PE P-38:2

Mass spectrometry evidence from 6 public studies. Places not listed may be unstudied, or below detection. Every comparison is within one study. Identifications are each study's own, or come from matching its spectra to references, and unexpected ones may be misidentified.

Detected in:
  skeletal muscle (Homo sapiens) — 1 study
  heart left ventricle (Homo sapiens) — 1 study
  breast milk (Homo sapiens) — 1 study
  gastrocnemius muscle (Mus musculus) — 1 study
  heart (Mus musculus) — 1 study
  brown adipose tissue (Mus musculus) — 1 study